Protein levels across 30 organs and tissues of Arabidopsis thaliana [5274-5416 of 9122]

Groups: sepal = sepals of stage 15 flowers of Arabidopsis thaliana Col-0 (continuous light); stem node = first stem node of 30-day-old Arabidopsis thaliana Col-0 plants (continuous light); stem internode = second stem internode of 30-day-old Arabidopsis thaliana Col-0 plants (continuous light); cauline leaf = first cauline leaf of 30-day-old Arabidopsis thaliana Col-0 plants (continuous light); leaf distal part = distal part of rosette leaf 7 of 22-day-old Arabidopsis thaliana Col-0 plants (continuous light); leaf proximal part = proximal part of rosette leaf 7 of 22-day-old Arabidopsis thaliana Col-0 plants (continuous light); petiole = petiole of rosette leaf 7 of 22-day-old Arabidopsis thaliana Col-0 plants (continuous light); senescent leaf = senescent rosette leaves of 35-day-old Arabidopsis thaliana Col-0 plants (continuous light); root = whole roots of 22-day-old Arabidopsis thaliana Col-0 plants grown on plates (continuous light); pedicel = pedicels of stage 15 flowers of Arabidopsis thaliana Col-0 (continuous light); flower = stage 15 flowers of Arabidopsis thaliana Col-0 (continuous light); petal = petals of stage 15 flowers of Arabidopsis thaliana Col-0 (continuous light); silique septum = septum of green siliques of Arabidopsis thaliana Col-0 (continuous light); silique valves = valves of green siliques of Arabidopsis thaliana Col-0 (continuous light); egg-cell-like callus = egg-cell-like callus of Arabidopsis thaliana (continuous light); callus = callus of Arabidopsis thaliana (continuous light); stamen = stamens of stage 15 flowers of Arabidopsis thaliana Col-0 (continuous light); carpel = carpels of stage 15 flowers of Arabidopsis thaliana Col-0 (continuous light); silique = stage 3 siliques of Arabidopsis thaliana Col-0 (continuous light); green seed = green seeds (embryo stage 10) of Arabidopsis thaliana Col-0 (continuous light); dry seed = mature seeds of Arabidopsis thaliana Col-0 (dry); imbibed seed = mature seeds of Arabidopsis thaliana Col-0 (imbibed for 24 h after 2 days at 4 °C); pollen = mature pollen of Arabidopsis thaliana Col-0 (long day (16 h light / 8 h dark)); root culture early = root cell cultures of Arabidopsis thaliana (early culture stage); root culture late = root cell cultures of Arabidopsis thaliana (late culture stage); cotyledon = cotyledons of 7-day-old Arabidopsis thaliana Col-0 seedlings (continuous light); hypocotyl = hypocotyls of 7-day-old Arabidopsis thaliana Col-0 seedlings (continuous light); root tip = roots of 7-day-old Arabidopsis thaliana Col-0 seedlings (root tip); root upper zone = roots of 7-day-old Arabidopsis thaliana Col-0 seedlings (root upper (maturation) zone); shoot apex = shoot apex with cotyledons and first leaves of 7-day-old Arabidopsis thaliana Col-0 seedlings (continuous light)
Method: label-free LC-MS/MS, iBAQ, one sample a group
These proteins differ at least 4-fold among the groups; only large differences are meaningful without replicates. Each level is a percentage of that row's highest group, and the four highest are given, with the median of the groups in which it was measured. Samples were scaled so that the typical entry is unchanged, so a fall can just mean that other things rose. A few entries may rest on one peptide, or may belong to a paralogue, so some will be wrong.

{"Gene": "At1g66530", "Protein name": "Arginine--tRNA ligase, cytoplasmic", "Levels": "egg-cell-like callus (100), pollen (71), root culture early (66), carpel (43), median of 30 (26)"}
{"Gene": "At3g56120", "Protein name": "tRNA (guanine(37)-N(1))-methyltransferase 1", "Levels": "root culture early (100), root culture late (64), egg-cell-like callus (48), carpel (26), median of 30 (12)"}
{"Gene": "RPN9A", "Protein name": "26S proteasome non-ATPase regulatory subunit 13 homolog A", "Levels": "egg-cell-like callus (100), sepal (89), dry seed (61), imbibed seed (59), median of 30 (28)"}
{"Gene": "PLR3", "Protein name": "Probable pinoresinol-lariciresinol reductase 3", "Levels": "imbibed seed (100), leaf proximal part (94), dry seed (79), green seed (43), median of 30 (17)"}
{"Gene": "CID10", "Protein name": "Polyadenylate-binding protein-interacting protein 10", "Levels": "imbibed seed (100), silique septum (92), dry seed (81), green seed (37), median of 30 (6)"}
{"Gene": "At3g19000", "Protein name": "2-oxoglutarate (2OG) and Fe(II)-dependent oxygenase superfamily protein", "Levels": "green seed (100), cotyledon (86), senescent leaf (82), shoot apex (63), median of 30 (25)"}
{"Gene": "At5g48380", "Protein name": "Probably inactive leucine-rich repeat receptor-like protein kinase At5g48380", "Levels": "pollen (100), cauline leaf (37), leaf distal part (34), leaf proximal part (33), median of 30 (13)"}
{"Gene": "YSL6", "Protein name": "Probable metal-nicotianamine transporter YSL6", "Levels": "silique valves (100), senescent leaf (89), imbibed seed (53), green seed (43), median of 30 (18)"}
{"Gene": "At5g15870", "Protein name": "glucan endo-1,3-beta-D-glucosidase", "Levels": "egg-cell-like callus (100), pollen (36), root culture late (35), cotyledon (31), median of 30 (21)"}
{"Gene": "RABG3D", "Protein name": "Ras-related protein RABG3d", "Levels": "pollen (100), stamen (29), petiole (25), stem internode (22), median of 30 (13)"}
{"Gene": "ARI8", "Protein name": "Probable E3 ubiquitin-protein ligase ARI8", "Levels": "pollen (100), stamen (19), egg-cell-like callus (13), root culture early (11), median of 30 (4)"}
{"Gene": "At4g16180", "Protein name": "Uncharacterized protein", "Levels": "imbibed seed (100), green seed (84), dry seed (79), silique valves (60), median of 30 (36)"}
{"Gene": "At2g18510", "Protein name": "Splicing factor 3B subunit 4", "Levels": "root culture early (100), root culture late (81), callus (77), egg-cell-like callus (65), median of 30 (34)"}
{"Gene": "At1g06540", "Protein name": "F12K11.13", "Levels": "pollen (100), stamen (8), green seed (3), flower (1), median of 15 (<1)"}
{"Gene": "At1g26160", "Protein name": "5'-deoxynucleotidase", "Levels": "dry seed (100), imbibed seed (59), pedicel (55), sepal (51), median of 30 (17)"}
{"Gene": "REM19", "Protein name": "B3 domain-containing protein REM19", "Levels": "carpel (100), petal (73), root culture late (71), callus (70), median of 30 (28)"}
{"Gene": "PP2AB2", "Protein name": "Serine/threonine protein phosphatase 2A 55 kDa regulatory subunit B beta isoform", "Levels": "pollen (100), flower (62), cotyledon (56), pedicel (53), median of 30 (36)"}
{"Gene": "PIP5K5", "Protein name": "Phosphatidylinositol 4-phosphate 5-kinase 5", "Levels": "pollen (100), cauline leaf (37), silique valves (28), stamen (16), median of 23 (<1)"}
{"Gene": "LAC2", "Protein name": "Laccase-2", "Levels": "stem internode (100), silique septum (81), stem node (65), pedicel (8), median of 24 (<1)"}
{"Gene": "PEX19-2", "Protein name": "Peroxisome biogenesis protein 19-2", "Levels": "pollen (100), dry seed (69), imbibed seed (29), silique (14), median of 30 (7)"}
{"Gene": "At4g28025", "Protein name": "Uncharacterized protein At4g28025", "Levels": "silique valves (100), sepal (59), cauline leaf (43), silique septum (40), median of 29 (9)"}
{"Gene": "SCPL27", "Protein name": "Serine carboxypeptidase-like 27", "Levels": "silique valves (100), silique septum (62), stem internode (50), stem node (45), median of 30 (11)"}
{"Gene": "AT5G17070", "Protein name": "", "Levels": "root culture early (100), root culture late (98), egg-cell-like callus (72), pollen (69), median of 30 (43)"}
{"Gene": "IMPA6", "Protein name": "Importin subunit alpha-6", "Levels": "egg-cell-like callus (100), root culture early (99), root tip (92), carpel (66), median of 30 (23)"}
{"Gene": "EXLA2", "Protein name": "Expansin-like A2", "Levels": "silique septum (100), petal (51), callus (38), egg-cell-like callus (37), median of 28 (7)"}
{"Gene": "GSTU7", "Protein name": "Glutathione S-transferase U7", "Levels": "silique septum (100), sepal (91), egg-cell-like callus (88), stamen (86), median of 30 (23)"}
{"Gene": "At4g02400", "Protein name": "U3 ribonucleoprotein (Utp) family protein", "Levels": "root culture early (100), root culture late (25), root tip (24), root upper zone (18), median of 30 (5)"}
{"Gene": "XTH18", "Protein name": "Probable xyloglucan endotransglucosylase/hydrolase protein 18", "Levels": "silique valves (100), root tip (58), stem internode (30), root upper zone (25), median of 25 (3)"}
{"Gene": "At1g21500", "Protein name": "(thale cress) hypothetical protein", "Levels": "silique septum (100), sepal (69), stem internode (59), pedicel (41), median of 25 (4)"}
{"Gene": "At1g12200", "Protein name": "Flavin-containing monooxygenase FMO GS-OX-like 2", "Levels": "callus (100), stem node (92), root culture late (72), hypocotyl (65), median of 30 (13)"}
{"Gene": "AT1G77420", "Protein name": "", "Levels": "senescent leaf (100), silique septum (56), silique valves (40), stem node (35), median of 30 (10)"}
{"Gene": "CRWN4", "Protein name": "Protein CROWDED NUCLEI 4", "Levels": "egg-cell-like callus (100), imbibed seed (87), dry seed (70), green seed (65), median of 30 (39)"}
{"Gene": "GSTF5", "Protein name": "Glutathione S-transferase F5", "Levels": "green seed (100), dry seed (57), imbibed seed (42), silique (9), median of 20 (2)"}
{"Gene": "EIF4B3", "Protein name": "Eukaryotic translation initiation factor 4B3", "Levels": "shoot apex (100), cotyledon (98), root culture early (96), root tip (76), median of 30 (25)"}
{"Gene": "LUP1", "Protein name": "Lupeol synthase 1", "Levels": "silique valves (100), pedicel (86), stem internode (55), hypocotyl (54), median of 28 (4)"}
{"Gene": "YIP4B", "Protein name": "Protein YIP4b", "Levels": "pollen (100), green seed (86), imbibed seed (76), root upper zone (52), median of 29 (30)"}
{"Gene": "AGD9", "Protein name": "Probable ADP-ribosylation factor GTPase-activating protein AGD9", "Levels": "green seed (100), dry seed (90), imbibed seed (81), stem internode (64), median of 30 (42)"}
{"Gene": "IQD31", "Protein name": "Protein IQ-DOMAIN 31", "Levels": "stem node (100), stem internode (98), carpel (65), pedicel (60), median of 30 (32)"}
{"Gene": "LIP1P", "Protein name": "Lipoyl synthase, chloroplastic", "Levels": "imbibed seed (100), root culture early (51), leaf proximal part (50), root upper zone (16), median of 30 (6)"}
{"Gene": "SLP1", "Protein name": "Shewanella-like protein phosphatase 1", "Levels": "leaf distal part (100), cotyledon (42), leaf proximal part (22), shoot apex (21), median of 30 (2)"}
{"Gene": "CBSCBSPB3", "Protein name": "CBS domain-containing protein CBSCBSPB3", "Levels": "pollen (100), silique septum (46), egg-cell-like callus (45), stamen (43), median of 30 (30)"}
{"Gene": "At5g19680", "Protein name": "Protein phosphatase 1 regulatory inhibitor subunit PPP1R7 homolog", "Levels": "pollen (100), root culture late (60), egg-cell-like callus (49), imbibed seed (46), median of 30 (17)"}
{"Gene": "ACH2", "Protein name": "Acyl-CoA hydrolase 2", "Levels": "pollen (100), green seed (71), silique septum (65), dry seed (52), median of 30 (22)"}
{"Gene": "RPL21M", "Protein name": "Large ribosomal subunit protein bL21m", "Levels": "root upper zone (100), root culture early (85), cotyledon (74), root tip (69), median of 29 (33)"}
{"Gene": "PAP22", "Protein name": "Purple acid phosphatase 22", "Levels": "pedicel (100), pollen (95), stamen (57), imbibed seed (44), median of 30 (10)"}
{"Gene": "CHUP1", "Protein name": "Protein CHUP1, chloroplastic", "Levels": "cotyledon (100), cauline leaf (81), leaf proximal part (80), leaf distal part (63), median of 29 (9)"}
{"Gene": "At5g66150", "Protein name": "Probable alpha-mannosidase At5g66150", "Levels": "imbibed seed (100), pollen (77), dry seed (71), green seed (56), median of 30 (10)"}
{"Gene": "UGT76E11", "Protein name": "UDP-glycosyltransferase 76E11", "Levels": "silique valves (100), sepal (58), leaf proximal part (44), cotyledon (44), median of 28 (7)"}
{"Gene": "At1g74780", "Protein name": "Uncharacterized protein At1g74780", "Levels": "imbibed seed (100), dry seed (33), stem node (16), leaf proximal part (14), median of 29 (3)"}
{"Gene": "EXL1", "Protein name": "Protein EXORDIUM-like 1", "Levels": "root culture early (100), callus (88), egg-cell-like callus (65), root culture late (61), median of 30 (5)"}
{"Gene": "UGT73C5", "Protein name": "UDP-glycosyltransferase 73C5", "Levels": "sepal (100), senescent leaf (30), cotyledon (24), petal (24), median of 28 (3)"}
{"Gene": "At1g17030", "Protein name": "Uncharacterized protein At1g17030/F20D23_27", "Levels": "petal (100), sepal (80), silique valves (77), carpel (55), median of 30 (6)"}
{"Gene": "GT6", "Protein name": "Glycosyltransferase 6", "Levels": "dry seed (100), green seed (74), pollen (28), stamen (8), median of 30 (3)"}
{"Gene": "ANN5", "Protein name": "Annexin D5", "Levels": "pollen (100), stamen (20), flower (4), petal (3), median of 20 (<1)"}
{"Gene": "COG3", "Protein name": "Conserved oligomeric Golgi complex subunit 3", "Levels": "pollen (100), green seed (37), stem internode (33), imbibed seed (32), median of 30 (21)"}
{"Gene": "At1g01730", "Protein name": "T1N6.14 protein", "Levels": "root tip (100), root culture late (37), carpel (33), callus (32), median of 30 (14)"}
{"Gene": "ABH1", "Protein name": "Nuclear cap-binding protein subunit 1", "Levels": "root culture late (100), egg-cell-like callus (93), callus (64), dry seed (63), median of 30 (29)"}
{"Gene": "At2g37400", "Protein name": "Uncharacterized protein", "Levels": "stamen (100), dry seed (52), pollen (51), imbibed seed (49), median of 30 (22)"}
{"Gene": "AGO2", "Protein name": "Protein argonaute 2", "Levels": "imbibed seed (100), dry seed (54), green seed (49), callus (32), median of 30 (15)"}
{"Gene": "At4g30060", "Protein name": "(thale cress) hypothetical protein", "Levels": "pollen (100), senescent leaf (29), stamen (18), silique valves (15), median of 30 (3)"}
{"Gene": "At5g11280", "Protein name": "(thale cress) hypothetical protein", "Levels": "pollen (100), root culture early (90), root tip (63), root culture late (50), median of 30 (31)"}
{"Gene": "At3g20430", "Protein name": "Phosphorylated adapter RNA export protein", "Levels": "senescent leaf (100), root culture early (7), egg-cell-like callus (3), root culture late (2), median of 12 (<1)"}
{"Gene": "CYP71", "Protein name": "Peptidyl-prolyl cis-trans isomerase CYP71", "Levels": "root culture early (100), root culture late (87), egg-cell-like callus (79), callus (77), median of 30 (35)"}
{"Gene": "MSSP2", "Protein name": "Monosaccharide-sensing protein 2", "Levels": "silique valves (100), imbibed seed (84), dry seed (84), silique septum (83), median of 30 (26)"}
{"Gene": "At1g65220", "Protein name": "W2 domain-containing protein", "Levels": "pollen (100), egg-cell-like callus (41), root culture early (37), callus (35), median of 30 (16)"}
{"Gene": "sks16", "Protein name": "", "Levels": "root tip (100), root (58), root upper zone (36), callus (9), median of 27 (<1)"}
{"Gene": "AT3G07750", "Protein name": "", "Levels": "root culture early (100), egg-cell-like callus (75), root culture late (72), callus (66), median of 30 (22)"}
{"Gene": "RPT2", "Protein name": "Root phototropism protein 2", "Levels": "leaf distal part (100), cotyledon (97), leaf proximal part (73), petiole (71), median of 30 (12)"}
{"Gene": "HEMA2", "Protein name": "Glutamyl-tRNA reductase 2, chloroplastic", "Levels": "cotyledon (100), leaf proximal part (49), leaf distal part (43), sepal (37), median of 30 (7)"}
{"Gene": "At1g18700", "Protein name": "DNAJ heat shock N-terminal domain-containing protein", "Levels": "pollen (100), stamen (31), green seed (29), imbibed seed (23), median of 30 (13)"}
{"Gene": "CYP21-2", "Protein name": "Peptidyl-prolyl cis-trans isomerase CYP21-2", "Levels": "pollen (100), stamen (33), root tip (32), root upper zone (29), median of 30 (16)"}
{"Gene": "LRX1", "Protein name": "Leucine-rich repeat extensin-like protein 1", "Levels": "root upper zone (100), root tip (98), root (75), imbibed seed (52), median of 23 (<1)"}
{"Gene": "MAN7", "Protein name": "Mannan endo-1,4-beta-mannosidase 7", "Levels": "pollen (100), green seed (48), stamen (22), root culture late (15), median of 30 (4)"}
{"Gene": "AT5G16280", "Protein name": "", "Levels": "pollen (100), stamen (37), stem node (37), stem internode (32), median of 30 (21)"}
{"Gene": "At2g34970", "Protein name": "Translation initiation factor eIF2B subunit epsilon", "Levels": "pollen (100), root culture early (77), cotyledon (46), root upper zone (46), median of 30 (36)"}
{"Gene": "RABA1B", "Protein name": "Ras-related protein RABA1b", "Levels": "petiole (100), leaf distal part (88), leaf proximal part (87), silique (83), median of 30 (53)"}
{"Gene": "LPCAT1", "Protein name": "Lysophospholipid acyltransferase 1", "Levels": "pollen (100), silique valves (84), green seed (78), stamen (76), median of 30 (28)"}
{"Gene": "PAP20", "Protein name": "Probable purple acid phosphatase 20", "Levels": "green seed (100), silique valves (58), imbibed seed (40), silique septum (31), median of 30 (2)"}
{"Gene": "CASP2", "Protein name": "Casparian strip membrane protein 2", "Levels": "root tip (100), root (47), root upper zone (25), hypocotyl (13), median of 10 (<1)"}
{"Gene": "At4g29490", "Protein name": "Xaa-Pro dipeptidase", "Levels": "senescent leaf (100), pollen (99), imbibed seed (92), silique septum (90), median of 30 (46)"}
{"Gene": "GCD1", "Protein name": "Small ribosomal subunit protein mS75", "Levels": "root culture early (100), root tip (96), root culture late (94), root upper zone (89), median of 30 (29)"}
{"Gene": "AT5G64670", "Protein name": "", "Levels": "root tip (100), root culture early (90), callus (64), root upper zone (62), median of 30 (24)"}
{"Gene": "CBSDUF1", "Protein name": "DUF21 domain-containing protein At4g14240", "Levels": "pollen (100), leaf proximal part (61), cotyledon (47), silique valves (45), median of 30 (24)"}
{"Gene": "CSN4", "Protein name": "COP9 signalosome complex subunit 4", "Levels": "root culture late (100), imbibed seed (88), root culture early (73), dry seed (66), median of 30 (32)"}
{"Gene": "CYP72A11", "Protein name": "Cytochrome P450 72A11", "Levels": "cotyledon (100), shoot apex (66), cauline leaf (55), sepal (49), median of 30 (22)"}
{"Gene": "TMK4", "Protein name": "Receptor-like kinase TMK4", "Levels": "root culture early (100), pollen (93), silique (78), stamen (72), median of 30 (32)"}
{"Gene": "At3g18940", "Protein name": "Uncharacterized protein At3g18940", "Levels": "root culture early (100), senescent leaf (85), egg-cell-like callus (66), pollen (65), median of 30 (28)"}
{"Gene": "At1g04970", "Protein name": "Putative BPI/LBP family protein At1g04970", "Levels": "silique septum (100), dry seed (97), imbibed seed (85), senescent leaf (85), median of 30 (22)"}
{"Gene": "NRPA2", "Protein name": "DNA-directed RNA polymerase I subunit 2", "Levels": "root culture early (100), root culture late (56), egg-cell-like callus (47), callus (46), median of 30 (6)"}
{"Gene": "DAPB3", "Protein name": "Dihydrodipicolinate reductase-like protein CRR1, chloroplastic", "Levels": "cauline leaf (100), leaf proximal part (72), shoot apex (52), sepal (51), median of 28 (10)"}
{"Gene": "At4g01897", "Protein name": "At4g01897", "Levels": "senescent leaf (100), petiole (90), stem node (79), stem internode (79), median of 30 (55)"}
{"Gene": "At3g52610", "Protein name": "GATA zinc finger protein", "Levels": "pollen (100), egg-cell-like callus (69), stamen (55), silique septum (48), median of 30 (27)"}
{"Gene": "At4g06744", "Protein name": "Uncharacterized protein At4g06744", "Levels": "root culture late (100), root (97), root upper zone (80), root tip (57), median of 29 (7)"}
{"Gene": "ASP4", "Protein name": "Aspartate aminotransferase, cytoplasmic isozyme 2", "Levels": "silique septum (100), root (57), stem internode (44), root upper zone (40), median of 29 (13)"}
{"Gene": "STR17", "Protein name": "Rhodanese-like domain-containing protein 17", "Levels": "callus (100), pollen (53), root culture late (24), root culture early (11), median of 22 (<1)"}
{"Gene": "PDS5C", "Protein name": "Sister chromatid cohesion protein PDS5 homolog C", "Levels": "imbibed seed (100), dry seed (93), root culture late (88), callus (86), median of 30 (32)"}
{"Gene": "CYP79F2", "Protein name": "Hexahomomethionine N-hydroxylase", "Levels": "silique septum (100), root (26), hypocotyl (20), root tip (14), median of 30 (<1)"}
{"Gene": "SAC9", "Protein name": "Probable phosphoinositide phosphatase SAC9", "Levels": "pollen (100), root upper zone (26), senescent leaf (25), root tip (21), median of 30 (12)"}
{"Gene": "GAUT11", "Protein name": "Hexosyltransferase GAUT11", "Levels": "pollen (100), green seed (36), stamen (30), stem node (25), median of 30 (14)"}
{"Gene": "At5g14540", "Protein name": "AT5G14540 protein", "Levels": "dry seed (100), imbibed seed (96), pollen (89), stem node (65), median of 30 (39)"}
{"Gene": "CuAOgamma1", "Protein name": "Amine oxidase [copper-containing] gamma 1", "Levels": "senescent leaf (100), root tip (40), root upper zone (34), stem node (31), median of 30 (9)"}
{"Gene": "VSR7", "Protein name": "Vacuolar-sorting receptor 7", "Levels": "silique valves (100), root upper zone (76), senescent leaf (69), root tip (51), median of 29 (4)"}
{"Gene": "PDF1.4", "Protein name": "Defensin-like protein 19", "Levels": "egg-cell-like callus (100), root culture late (14), callus (2)"}
{"Gene": "rpoC2", "Protein name": "DNA-directed RNA polymerase subunit beta''", "Levels": "shoot apex (100), cotyledon (62), leaf distal part (58), leaf proximal part (54), median of 30 (9)"}
{"Gene": "PNSB3", "Protein name": "Photosynthetic NDH subunit of subcomplex B 3, chloroplastic", "Levels": "stem internode (100), stamen (81), root upper zone (60), shoot apex (33), median of 22 (9)"}
{"Gene": "At5g61630", "Protein name": "(thale cress) hypothetical protein", "Levels": "pollen (100), imbibed seed (57), dry seed (38), stamen (8), median of 10 (3)"}
{"Gene": "NFYC1", "Protein name": "Nuclear transcription factor Y subunit C-1", "Levels": "cotyledon (100), shoot apex (84), cauline leaf (83), leaf distal part (70), median of 30 (35)"}
{"Gene": "ABCI10", "Protein name": "ABC transporter I family member 10", "Levels": "leaf proximal part (100), hypocotyl (77), root (53), senescent leaf (34), median of 30 (10)"}
{"Gene": "RPS9M", "Protein name": "Small ribosomal subunit protein uS9m", "Levels": "root tip (100), root upper zone (92), callus (84), root culture early (78), median of 30 (28)"}
{"Gene": "CHMP1B", "Protein name": "ESCRT-related protein CHMP1B", "Levels": "pollen (100), dry seed (99), silique septum (79), pedicel (74), median of 30 (41)"}
{"Gene": "PABN2", "Protein name": "Polyadenylate-binding protein 2", "Levels": "root culture late (100), egg-cell-like callus (78), root culture early (69), pollen (54), median of 30 (33)"}
{"Gene": "WDL3", "Protein name": "Protein WVD2-like 3", "Levels": "stem internode (100), stem node (96), green seed (33), root tip (12), median of 27 (1)"}
{"Gene": "GRP23", "Protein name": "Pentatricopeptide repeat-containing protein At1g10270", "Levels": "root culture early (100), egg-cell-like callus (72), callus (46), root upper zone (33), median of 30 (7)"}
{"Gene": "At2g15910", "Protein name": "Diphthamide biosynthesis protein 3", "Levels": "pollen (100), stamen (27), flower (5), petal (4), median of 16 (<1)"}
{"Gene": "At1g52820", "Protein name": "(thale cress) hypothetical protein", "Levels": "root (100), silique septum (61), dry seed (19), root upper zone (7), median of 22 (<1)"}
{"Gene": "CTPA1", "Protein name": "Carboxyl-terminal-processing peptidase 1, chloroplastic", "Levels": "cauline leaf (100), cotyledon (67), leaf proximal part (61), leaf distal part (55), median of 30 (9)"}
{"Gene": "HSP90-3", "Protein name": "Heat shock protein 90-3", "Levels": "egg-cell-like callus (100), pollen (78), root culture late (72), root (67), median of 30 (39)"}
{"Gene": "At5g09480", "Protein name": "Uncharacterized protein", "Levels": "green seed (100), root (18), root upper zone (9), root tip (8), median of 9 (4)"}
{"Gene": "PDS5A", "Protein name": "Sister chromatid cohesion protein PDS5 homolog A", "Levels": "callus (100), carpel (64), petal (62), senescent leaf (60), median of 30 (40)"}
{"Gene": "VTE7", "Protein name": "Alpha/beta hydrolase domain-containing protein VTE7", "Levels": "silique valves (100), silique septum (74), green seed (23), imbibed seed (11), median of 20 (3)"}
{"Gene": "At3g25940", "Protein name": "DNA-directed RNA polymerase subunit", "Levels": "root culture early (100), root culture late (47), egg-cell-like callus (41), root tip (26), median of 29 (11)"}
{"Gene": "MTV1", "Protein name": "Protein MODIFIED TRANSPORT TO THE VACUOLE 1", "Levels": "imbibed seed (100), pollen (95), dry seed (80), green seed (54), median of 30 (26)"}
{"Gene": "DPBF3", "Protein name": "ABSCISIC ACID-INSENSITIVE 5-like protein 2", "Levels": "green seed (100), imbibed seed (21), dry seed (19), callus (11), median of 30 (6)"}
{"Gene": "At1g54220", "Protein name": "Dihydrolipoyllysine-residue acetyltransferase component 3 of pyruvate dehydrogenase complex, mitochondrial", "Levels": "senescent leaf (100), stem node (94), cotyledon (92), cauline leaf (91), median of 30 (55)"}
{"Gene": "UGT91C1", "Protein name": "UDP-glycosyltransferase 91C1", "Levels": "callus (100), imbibed seed (27), dry seed (25), egg-cell-like callus (19), median of 26 (<1)"}
{"Gene": "AT4G35700", "Protein name": "", "Levels": "pollen (100), stamen (17), petal (3), flower (3), median of 10 (1)"}
{"Gene": "CENH3", "Protein name": "Histone H3-like centromeric protein CENH3", "Levels": "dry seed (100), silique septum (98), callus (77), egg-cell-like callus (67), median of 30 (14)"}
{"Gene": "At1g30470", "Protein name": "SIT4 phosphatase-associated family protein", "Levels": "pollen (100), stamen (57), cotyledon (50), root culture early (47), median of 30 (36)"}
{"Gene": "At1g78140", "Protein name": "Uncharacterized methyltransferase At1g78140, chloroplastic", "Levels": "silique valves (100), cotyledon (96), senescent leaf (92), hypocotyl (91), median of 30 (27)"}
{"Gene": "SKP1B", "Protein name": "SKP1-like protein 1B", "Levels": "petiole (100), leaf distal part (96), cotyledon (89), cauline leaf (86), median of 30 (64)"}
{"Gene": "At4g36970", "Protein name": "Uncharacterized protein At4g36970", "Levels": "dry seed (100), petiole (3), shoot apex (2), leaf distal part (2), median of 21 (<1)"}
{"Gene": "TPC1", "Protein name": "Two pore calcium channel protein 1", "Levels": "silique valves (100), leaf proximal part (89), senescent leaf (83), cotyledon (79), median of 30 (41)"}
{"Gene": "At3g14620", "Protein name": "Putative cytochrome P450", "Levels": "sepal (100), silique valves (79), silique septum (64), senescent leaf (59), median of 30 (4)"}
{"Gene": "At3g52920", "Protein name": "Uncharacterized protein At3g52920", "Levels": "dry seed (100), root culture late (88), root tip (79), silique valves (77), median of 30 (40)"}
{"Gene": "At3g59650", "Protein name": "Large ribosomal subunit protein mL43", "Levels": "root culture early (100), root tip (76), root culture late (71), root upper zone (65), median of 30 (19)"}
{"Gene": "At3g17130", "Protein name": "Plant invertase/pectin methylesterase inhibitor superfamily protein", "Levels": "imbibed seed (100), dry seed (84), green seed (46), silique valves (45), median of 30 (5)"}
{"Gene": "FLA18", "Protein name": "Fasciclin-like arabinogalactan protein 18", "Levels": "silique valves (100), cauline leaf (87), leaf proximal part (64), imbibed seed (58), median of 30 (29)"}
{"Gene": "At2g44260", "Protein name": "DUF946 family protein (DUF946)", "Levels": "imbibed seed (100), silique septum (90), dry seed (82), green seed (69), median of 30 (6)"}
{"Gene": "RH50", "Protein name": "DEAD-box ATP-dependent RNA helicase 50", "Levels": "shoot apex (100), cotyledon (76), leaf distal part (71), dry seed (66), median of 30 (4)"}
{"Gene": "GSTU14", "Protein name": "Glutathione S-transferase U14", "Levels": "root tip (100), root upper zone (31), root (17), callus (10), median of 9 (1)"}
{"Gene": "At3g14780", "Protein name": "Callose synthase", "Levels": "dry seed (100), cotyledon (14), imbibed seed (5), stamen (4), median of 24 (1)"}
{"Gene": "TRM82", "Protein name": "", "Levels": "egg-cell-like callus (100), root culture early (83), root upper zone (82), root tip (79), median of 30 (31)"}
{"Gene": "RER1B", "Protein name": "Protein RER1B", "Levels": "pollen (100), cotyledon (85), pedicel (49), dry seed (40), median of 30 (18)"}